# Metabolites detected in vegetatively growing wild-type fission yeast (Schizosaccharomyces pombe) by negative-mode HILIC LC-MS

Wild-type haploid fission yeast cells were grown vegetatively, collected by rapid filtration and quenched in cold methanol, and their polar metabolites were extracted and analysed by hydrophilic-interaction LC-MS in negative ion mode. These cells were the reference for a study of Cwh43, a conserved ER and plasma membrane protein thought to attach ceramide to GPI-anchored proteins, whose temperature-sensitive mutants fail to divide in low glucose and lose viability during nitrogen starvation.

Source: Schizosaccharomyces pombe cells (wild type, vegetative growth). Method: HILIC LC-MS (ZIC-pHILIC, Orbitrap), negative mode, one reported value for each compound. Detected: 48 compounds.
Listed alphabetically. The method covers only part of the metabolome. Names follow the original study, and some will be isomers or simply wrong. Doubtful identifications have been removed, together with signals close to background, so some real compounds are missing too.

2-Oxoglutaric acid
3-Phosphoglyceric acid
5'-Phosphoribosyl-N-formylglycinamide
6-Phosphogluconic acid
AICAR
Arabitol
Asparagine
Aspartic acid
CDP
CDP-ethanolamine
Citramalic acid
Citric acid
CTP
Diphosphoglyceric acid
Fructose 1,6-bisphosphate
Fructose 6-phosphate
GDP
Gluconic acid
Glucose
Glucose 6-phosphate
Glutamic acid
Glutaric acid
Glyceric acid
Glycerophosphoric acid
GMP
GTP
Guanosine
Isoleucine
Leucine
Lysine
Malic acid
myo-Inositol
Ornithine
Phosphoenolpyruvic acid
PRPP
Saccharopine
Sedoheptulose 7-phosphate
Serine
Succinic acid
Trehalose
Trehalose 6-phosphate
UDP
UDP-glucose
UDP-N-acetylglucosamine
UMP
Uridine
UTP
Xanthosine

Negative mode captures mainly acidic and phosphorylated metabolites, and these detections span glycolysis (glucose 6-phosphate, fructose 1,6-bisphosphate, 3-phosphoglyceric acid, phosphoenolpyruvic acid), the pentose phosphate pathway (6-phosphogluconic acid, sedoheptulose 7-phosphate), the TCA cycle and purine and pyrimidine nucleotides. Trehalose and trehalose 6-phosphate, the yeast storage sugar and its precursor, were also detected, as was saccharopine, an intermediate of the fungal lysine biosynthesis pathway. The list records detection only and is not ordered by amount.